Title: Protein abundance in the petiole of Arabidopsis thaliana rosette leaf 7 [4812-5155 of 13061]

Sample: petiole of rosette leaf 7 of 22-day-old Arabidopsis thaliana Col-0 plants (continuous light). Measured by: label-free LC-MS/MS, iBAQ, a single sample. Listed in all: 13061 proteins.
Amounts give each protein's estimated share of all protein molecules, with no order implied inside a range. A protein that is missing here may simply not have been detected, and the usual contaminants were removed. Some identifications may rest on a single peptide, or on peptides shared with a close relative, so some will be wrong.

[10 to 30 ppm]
5FCL (5-formyltetrahydrofolate cyclo-ligase, mitochondrial); AATP2 (ADP,ATP carrier protein 2, chloroplastic); ABCB2 (ABC transporter B family member 2); ABCB26 (ABC transporter B family member 26, chloroplastic); ABCB27 (ABC transporter B family member 27); ABCG32 (ABC transporter G family member 32); ACX1.2 (Putative peroxisomal acyl-coenzyme A oxidase 1.2); ADF6 (Actin-depolymerizing factor 6); AE7 (Protein AE7); AED1 (Aspartyl protease AED1); AHP3 (Histidine-containing phosphotransfer protein 3).
AKR4C11 (Aldo-keto reductase family 4 member C11); AKR4C8 (Aldo-keto reductase family 4 member C8); ALG9 (Alpha-1,2-mannosyltransferase ALG9); ALIS3 (ALA-interacting subunit 3); ALKBH10B (RNA demethylase ALKBH10B); APX5 (L-ascorbate peroxidase 5, peroxisomal); ARL2 (ADP-ribosylation factor-like protein 2); At1g01630 (Putative polyphosphoinositide binding protein); At1g02020 (Nitroreductase family protein); At1g02180 (Ferredoxin-like protein); At1g05070 (At1g05070/T7A14_6).
At1g06760 (Histone H1.1); At1g11330 (G-type lectin S-receptor-like serine/threonine-protein kinase At1g11330); At1g12500 (Probable sugar phosphate/phosphate translocator At1g12500); At1g12570 (At1g12570); At1g14620 (Large ribosomal subunit protein mL46); At1g15060 (Alpha/beta hydrolase family protein); At1g15200 (Pinin/SDK/MemA protein domain-containing protein); At1g19860 (Zinc finger CCCH domain-containing protein 6); At1g20770 (Vacuolar ATPase assembly protein VMA22); At1g22800 (Putative methyltransferase At1g22800, mitochondrial); At1g24610 ((thale cress) hypothetical protein).
AT1G25211; AT1G25570; At1g26450 (Carbohydrate-binding X8 domain-containing protein); At1g27385 (Uncharacterized protein At1g27385); AT1G27540; At1g32410 (Vacuolar protein sorting-associated protein 55 homolog); At1g33270 (Patatin); At1g42480 (TLR4 regulator/MIR-interacting MSAP protein); At1g44920 (T12C22.21 protein); At1g47640 (BOS complex subunit TMEM147); At1g48110 (Uncharacterized protein At1g48110).
At1g48210 (Protein kinase superfamily protein); At1g52590 (DCC family protein At1g52590, chloroplastic); At1g56220 (Dormancy-associated protein homolog 3); At1g59520 ((thale cress) hypothetical protein); At1g60690 (Probable aldo-keto reductase 3); At1g60770 (Large ribosomal subunit protein mL101 (rPPR4)); At1g64430 (AT1G64430 protein); AT1G67580; At1g68220 (Aerobic coproporphyrinogen-III oxidase (DUF1218)); At1g68730 (DNL-type domain-containing protein); At1g72500 (Inter alpha-trypsin inhibitor, heavy chain-like protein).
At1g72690 (At1g72690); At1g75510 (At1g75700); At1g75560 (CCHC-type domain-containing protein); At1g76050 (RNA pseudouridine synthase 2, chloroplastic); AT1G77420; At1g78800 (Alpha-1,3/1,6-mannosyltransferase ALG2); At2g01220 (Uncharacterized protein At2g01220); At2g01410 (NHL domain-containing protein); At2g04900 (Transmembrane protein 256 homolog); AT2G17930; At2g18400 (Putative ribosomal protein L6).
At2g18910 (Hydroxyproline-rich glycoprotein family protein); At2g19790 (AP-4 complex subunit sigma); At2g20330 (At2g20330/F11A3.12); At2g27360 (GDSL esterase/lipase At2g27360); At2g30720 (Uncharacterized protein At2g30720); At2g31240 (Putative kinesin light chain); At2g35800 (EF-hand domain-containing protein); At2g36360 (AT2G36360 protein); At2g37050 (Putative receptor-like protein kinase); At2g38840 (Putative guanylate binding protein); At2g40980 (At2g40980).
At2g43630 (Nucleusenvelope protein); At2g45330 (2'-phosphotransferase); At3g01930 (Major facilitator superfamily protein); At3g02650 (Small ribosomal subunit protein mS80 (rPPR6)); At3g03340 (Uncharacterized protein At3g03340); At3g03570 ((thale cress) hypothetical protein); At3g07790 ((thale cress) hypothetical protein); At3g08840 (D-alanine-D-alanine ligase family); At3g09250 (Nuclear transport factor 2 (NTF2) family protein); AT3G15480; At3g17350 (non-specific serine/threonine protein kinase).
At3g18240 (Small ribosomal subunit protein mS35 mitochondrial conserved domain-containing protein); At3g18580 ((thale cress) hypothetical protein); At3g19240 (Dem protein); At3g19800 (Large ribosomal RNA subunit accumulation protein YCED homolog 2, chloroplastic); At3g20920 (Translocation protein SEC62); At3g23450 (Uncharacterized protein At3g23450); At3g24180 (Non-lysosomal glucosylceramidase); At3g24570 (Peroxisomal membrane 22 kDa (Mpv17/PMP22) family protein); At3g25640 (Protein MIZU-KUSSEI 1); At3g25680 (SLH domain protein); At3g26560 (Probable pre-mRNA-splicing factor ATP-dependent RNA helicase DEAH5).
At3g28460 (Methyltransferase); At3g33530 (Transducin family protein / WD-40 repeat family protein); AT3G49800; At3g51660 (LS1-like protein); At3g53390 (Transducin/WD40 repeat-like superfamily protein); At3g55020 (Ypt/Rab-GAP domain of gyp1p superfamily protein); At3g58180 (Deoxyhypusine hydroxylase); At3g60415 (Phosphoglycerate mutase family protein); At4g01650 (Polyketide cyclase / dehydrase and lipid transport protein); At4g02290 (Endoglucanase 17); At4g07390 (Mannose-P-dolichol utilization defect 1 protein homolog 2).
AT4G10030; At4g10140 ((thale cress) hypothetical protein); AT4G11990; At4g12130 (Putative transferase At4g12130, mitochondrial); AT4G13680; At4g15630 (CASP-like protein 1E1); AT4G15820; At4g17085 (Membrane lipoprotein); At4g18905 (Transducin/WD40 repeat-like superfamily protein); At4g20840 (Berberine bridge enzyme-like 21); At4g20930 (Probable 3-hydroxyisobutyrate dehydrogenase, mitochondrial).
At4g24805 ((thale cress) hypothetical protein); At4g30490 (AFG1-like ATPase family protein); At4g30600 (AT4g30600/F17I23_60); At4g31210 (DNA topoisomerase); At4g32900 (peptidyl-tRNA hydrolase); At4g38420 (AT4G38420 protein); At4g38890 (tRNA-dihydrouridine(47) synthase [NAD(P)(+)]-like); At4g39510 ((thale cress) hypothetical protein); At4g39880 (Large ribosomal subunit protein uL23m); At5g01200 ((thale cress) hypothetical protein); At5g02560 (Probable histone H2A.4).
At5g04060 (Probable methyltransferase PMT7); At5g05710 (PH domain-containing protein); At5g07860 (HXXXD-type acyl-transferase family protein); At5g10020 (Probable inactive receptor kinase At5g10020); At5g11500 (NFACT RNA-binding domain-containing protein); At5g14170 (SWI/SNF complex component SNF12 homolog); At5g14600 (tRNA (adenine(58)-N(1))-methyltransferase); At5g16940 (Carbon-sulfur lyase); At5g18470 (Bulb-type lectin domain-containing protein); At5g18800 (NADH dehydrogenase [ubiquinone] 1 alpha subcomplex subunit 8-B); At5g19050 (Uncharacterized protein).
At5g19100 (Eukaryotic aspartyl protease family protein); At5g19630 (Alpha/beta-Hydrolases superfamily protein); At5g19680 (Protein phosphatase 1 regulatory inhibitor subunit PPP1R7 homolog); At5g22200 (Late embryogenesis abundant (LEA) hydroxyproline-rich glycoprotein family); At5g26110 (non-specific serine/threonine protein kinase); At5g27990 (Pre-rRNA-processing protein TSR2); At5g28830 (Calcium-binding EF hand family protein); At5g35735 (Cytochrome b561 and DOMON domain-containing protein At5g35735); At5g36290 (GDT1-like protein 3); At5g38940 (Germin-like protein subfamily 1 member 11); At5g41770 (Crooked neck protein, putative / cell cycle protein).
At5g44730 ((thale cress) hypothetical protein); At5g45020 (AT5g45020/K21C13_21); AT5G45500; AT5G47420; At5g48840 (Pantoate--beta-alanine ligase); AT5G54940; At5g55860 (WEB family protein At5g55860); At5g57950 (PDZ domain-containing protein); At5g62840 (Phosphoglycerate mutase family protein); AT5G63040; At5g64090 (Hyccin).
At5g65250 (Transmembrane protein); At5g65685 (starch synthase); ATARLB1; ATJ13 (Chaperone protein dnaJ 13); ATTI4 (Defensin-like protein 196); B'DELTA (Serine/threonine protein phosphatase 2A 55 kDa regulatory subunit B' delta isoform); B'GAMMA (Serine/threonine protein phosphatase 2A 59 kDa regulatory subunit B' gamma isoform); BAK1 (BRASSINOSTEROID INSENSITIVE 1-associated receptor kinase 1); BETAC-AD (Beta-adaptin-like protein C); BHLH128 (Transcription factor bHLH128); BPG2 (GTP-binding protein BRASSINAZOLE INSENSITIVE PALE GREEN 2, chloroplastic).
BSK3 (Serine/threonine-protein kinase BSK3); BT1 (Adenine nucleotide transporter BT1, chloroplastic/mitochondrial); BUB3.1 (Mitotic checkpoint protein BUB3.1); BXL2 (Probable beta-D-xylosidase 2); CAMTA3 (Calmodulin-binding transcription activator 3); CAMTA5 (Calmodulin-binding transcription activator 5); CBP60B (Calmodulin-binding protein 60 B); CCB4 (Protein COFACTOR ASSEMBLY OF COMPLEX C SUBUNIT B CCB4, chloroplastic); CDC73 (Protein CDC73 homolog); CEL1 (Endoglucanase 8); CIPK23 (CBL-interacting serine/threonine-protein kinase 23).
CKL11 (Casein kinase 1-like protein 11); CKL3 (Casein kinase 1-like protein 3); CLPS3 (Protein CLP1 homolog); CM1 (Chorismate mutase 1, chloroplastic); COX6B-3 (Cytochrome c oxidase subunit 6b-3); CPK13 (Calcium-dependent protein kinase 13); CSLA9 (Glucomannan 4-beta-mannosyltransferase 9); CSU1 (E3 ubiquitin-protein ligase CSU1); CTN (Splicing factor Cactin); CYP21-2 (Peptidyl-prolyl cis-trans isomerase CYP21-2); CYP21-3 (Peptidyl-prolyl cis-trans isomerase CYP21-3, mitochondrial).
D14 (Strigolactone esterase D14); DAPB2 (4-hydroxy-tetrahydrodipicolinate reductase 2, chloroplastic); DEK2 (DEK domain-containing chromatin-associated protein 2); DXO1 (NAD-capped RNA hydrolase DXO1); EGC2 (EG45-like domain containing protein 2); ELD1 (Glycosyltransferase-like KOBITO 1); ELP4 (Elongator complex protein 4); emb1129; emb1303; EMB2001 (GTP-binding protein At2g22870); EMB260.
ERF1-3 (Eukaryotic peptide chain release factor subunit 1-3); EXA1 (Protein ESSENTIAL FOR POTEXVIRUS ACCUMULATION 1); EXO (Protein EXORDIUM); FEY (Dehydrogenase/reductase SDR family member FEY); FLA4 (Fasciclin-like arabinogalactan protein 4); FLOT1 (Flotillin-like protein 1); FPP4 (Filament-like plant protein 4); FPS2 (Farnesyl pyrophosphate synthase 2); FUC1 (Alpha-L-fucosidase 1); FUT12 (Putative fucosyltransferase-like protein); GCS1 (Mannosyl-oligosaccharide glucosidase GCS1).
GEM (GLABRA2 expression modulator); GNAT5 (GCN5-related N-acetyltransferase 5, chloroplastic); GPA1 (Guanine nucleotide-binding protein alpha-1 subunit); GRIP (Protein GRIP); GSTF11 (Glutathione S-transferase F11); GSTF4 (Glutathione S-transferase F4); GT-2 (Trihelix transcription factor GT-2); GTL1 (Trihelix transcription factor GTL1); HCF107 (Protein high chlorophyll fluorescent 107); HEN2 (DExH-box ATP-dependent RNA helicase DExH10); HERK1 (Receptor-like protein kinase HERK 1).
HGL1; HGO (Homogentisate 1,2-dioxygenase); IWS1 (Protein IWS1 homolog 1); KCS11 (3-ketoacyl-CoA synthase 11); KCS12 (3-ketoacyl-CoA synthase 12); KIN5D (Kinesin-like protein KIN-5D); KTI12 (Protein KTI12 homolog); LCMT1 (Leucine carboxyl methyltransferase 1 homolog); LSM5 (Sm-like protein LSM5); LSM7 (Sm-like protein LSM7); LST8-1 (Target of rapamycin complex subunit LST8-1).
MAG5 (Protein transport protein SEC16A homolog); MDC12.19 (Protein GET4); MENG (2-phytyl-1,4-beta-naphthoquinone methyltransferase, chloroplastic); MFDX1 (Adrenodoxin-like protein 1, mitochondrial); Mge1 (GrpE protein homolog 1, mitochondrial); MIA40 (Mitochondrial intermembrane space import and assembly protein 40 homolog); MINE1 (Cell division topological specificity factor homolog, chloroplastic); MOB1A (MOB kinase activator-like 1A); MOR1 (Protein MOR1); MOS2 (Protein MOS2); MPK16 (Mitogen-activated protein kinase 16).
MRF2 (MA3 DOMAIN-CONTAINING TRANSLATION REGULATORY FACTOR 2); MSRA1 (Peptide methionine sulfoxide reductase A1); MSSP2 (Monosaccharide-sensing protein 2); MTACP1 (Acyl carrier protein 1, mitochondrial); NAA25 (N-terminal acetyltransferase B complex auxiliary subunit NAA25); NADK2 (NAD kinase 2, chloroplastic); ndhD (NAD(P)H-quinone oxidoreductase chain 4, chloroplastic); NDT2 (Nicotinamide adenine dinucleotide transporter 2, mitochondrial); NFD3 (Small ribosomal subunit protein uS11m); NPF2.11 (Protein NRT1/ PTR FAMILY 2.11); NRP2 (NAP1-related protein 2).
NRPB10 (DNA-directed RNA polymerases II, IV and V subunit 10); NUDT2 (Nudix hydrolase 2); OBGL (GTP-binding protein OBGC, chloroplastic); OSCA1 (Hyperosmolality-gated Ca2+ permeable channel 1.1); OTU4 (OVARIAN TUMOR DOMAIN-containing deubiquitinating enzyme 4); PA200 (Proteasome activator subunit 4); PAD4 (Lipase-like PAD4); PAGR (Protein PECTIC ARABINOGALACTAN SYNTHESIS-RELATED); PAT13 (Probable protein S-acyltransferase 13); PATL6 (Patellin-6); PBC2 (Proteasome subunit beta type-3-B).
PCMP-A2 (Pentatricopeptide repeat-containing protein At4g18520, chloroplastic); PCO3 (Plant cysteine oxidase 3); PDIL1-5 (Protein disulfide isomerase-like 1-5); PDIL5-3 (Protein disulfide-isomerase 5-3); PDLP2 (Plasmodesmata-located protein 2); PER53 (Peroxidase 53); PER8 (Peroxidase 8); PERK15 (Proline-rich receptor-like protein kinase PERK15); PFD3 (Prefoldin subunit 3); PFD6 (Prefoldin subunit 6); PFK4 (ATP-dependent 6-phosphofructokinase 4, chloroplastic).
PHB4 (Prohibitin-4, mitochondrial); PHOX1 (Protein PHOX1); PHOX4 (Protein PHOX4); PLT5 (Polyol transporter 5); PMD1 (Peroxisomal and mitochondrial division factor 1); PNG1 (Peptide-N(4)-(N-acetyl-beta-glucosaminyl)asparagine amidase); POT3 (Potassium transporter 3); PP16-1 (16 kDa phloem protein 1); PRORP1 (Proteinaceous RNase P 1, chloroplastic/mitochondrial); PSY1 (Phytoene synthase 1, chloroplastic); QCT (Glutaminyl-peptide cyclotransferase).
RABA5C (Ras-related protein RABA5c); RABF2A (Ras-related protein RABF2a); REIL1 (Cytoplasmic 60S subunit biogenesis factor REI1 homolog 1); REP (Rab escort protein 1); RFC4 (Replication factor C subunit 4); RH14 (DEAD-box ATP-dependent RNA helicase 14); RH40 (DEAD-box ATP-dependent RNA helicase 40); RH52 (DEAD-box ATP-dependent RNA helicase 52); RICE2 (Protein RISC-INTERACTING CLEARING 3'-5' EXORIBONUCLEASE 2); RIN4 (RPM1-interacting protein 4); RLP26 (Receptor like protein 26).
RPL35D (Large ribosomal subunit protein uL29w); RS31 (Serine/arginine-rich splicing factor RS31); SAE1A (SUMO-activating enzyme subunit 1A); SAP11 (Zinc finger AN1 and C2H2 domain-containing stress-associated protein 11); SCL5 (Scarecrow-like protein 5); SEC61G3 (Protein transport protein Sec61 subunit gamma-3); SLP1 (Shewanella-like protein phosphatase 1); SMT3 (24-methylenesterol C-methyltransferase 3); SPPL3 (Signal peptide peptidase-like 3); SYP43 (Syntaxin-43); SYP51 (Syntaxin-51).
TFCC (Tubulin-folding cofactor C); TGD1 (Protein TRIGALACTOSYLDIACYLGLYCEROL 1, chloroplastic); TMK1 (Receptor protein kinase TMK1); TOC132 (Translocase of chloroplast 132, chloroplastic); TOM1 (Tobamovirus multiplication protein 1); TOM2A (Tobamovirus multiplication protein 2A); TON2 (Probable serine/threonine-protein phosphatase 2A regulatory subunit B'' subunit TON2); TPR2 (Topless-related protein 2); TRZ2 (tRNase Z TRZ2, chloroplastic); TTM1 (Inorganic pyrophosphatase TTM1); UBP24 (Ubiquitin carboxyl-terminal hydrolase 24).
UGE3 (Bifunctional UDP-glucose 4-epimerase and UDP-xylose 4-epimerase 3); UGT75B1 (UDP-glycosyltransferase 75B1); UGT87A2 (UDP-glycosyltransferase 87A2); VHA-a1 (V-type proton ATPase subunit a1); VIP1 (Transcription factor VIP1); VPS36 (Vacuolar protein sorting-associated protein 36); VPS54 (Vacuolar protein sorting-associated protein 54, chloroplastic); VTI12 (Vesicle transport v-SNARE 12); WDR55 (WD repeat-containing protein 55); WDR5A (COMPASS-like H3K4 histone methylase component WDR5A); WIN2 (Probable protein phosphatase 2C 59).
XI-2 (Myosin-6); XTH19 (Xyloglucan endotransglucosylase/hydrolase protein 19); YAO (U3 snoRNP-associated protein-like YAO).